Title: Lipids identified in whole Calanus copepodites (C. helgolandicus and C. finmarchicus)

Groups of wild-caught stage V copepodites of two co-occurring Calanus species were collected off north-east Scotland. Some were frozen at the start, and the rest after five days in filtered seawater without food at 8 or 10 °C under present-day or raised CO2. The chloroform (lipid) fraction of whole animals was analysed by direct-infusion high-resolution mass spectrometry, and the names below are those annotated across all samples together.

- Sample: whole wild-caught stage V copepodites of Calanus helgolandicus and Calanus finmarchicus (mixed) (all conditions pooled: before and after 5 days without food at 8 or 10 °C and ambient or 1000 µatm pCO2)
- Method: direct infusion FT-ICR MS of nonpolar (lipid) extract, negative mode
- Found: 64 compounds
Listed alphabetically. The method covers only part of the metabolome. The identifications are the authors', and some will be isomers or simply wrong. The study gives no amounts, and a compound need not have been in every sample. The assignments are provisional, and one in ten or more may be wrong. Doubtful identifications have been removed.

Arachidonic acid; DG 34:5; DG 36:4; DG 36:5; DG 36:6; DG 38:6; DG 40:10; DG 40:6; FA 16:4; FA 18:3; FA 18:4; FA 20:1; FA 20:5; FA 22:1; FA 22:5; FA 22:6; LPA 16:0; LPC 14:0; LPC 16:0; LPC 16:1; LPC 18:0; LPC 18:1; LPC 18:2; LPC 20:5; LPC 22:6; LPE 16:0; LPE 18:0; LPE 18:1; LPE 20:5.
LPE 22:6; NAT 20:5; NAT 22:6; PC 30:0; PC 32:1; PC 34:1; PC 34:2; PC 36:1; PC 36:2; PC 36:5; PC 36:6; PC 38:6; PC 38:7; PC 38:8; PC 40:10; PC 40:6; PC 40:7; PC 42:11; PC 44:12; PE 34:2; PE 36:1; PE 36:2; PE 36:4; PE 36:5; PE 38:5; PE 38:7; PE 40:10; PE 40:6; PE 40:7.
PE 40:8; PE 40:9; PE 42:10; PE 42:11; PE 44:12; WE 36:1.

The list is rich in polyunsaturated chains such as 20:5 and 22:6. They are found here as free fatty acids and lysophospholipids, and highly unsaturated PC, PE and DG species (e.g. 40:10, 42:11) suggest they are present in those lipids too. These chains are eicosapentaenoic and docosahexaenoic acid, which copepods obtain from diatoms and flagellates. N-acyl taurines with these two chains also appear, and they relate to the taurine-containing lipids (copepodamides) described in Calanus.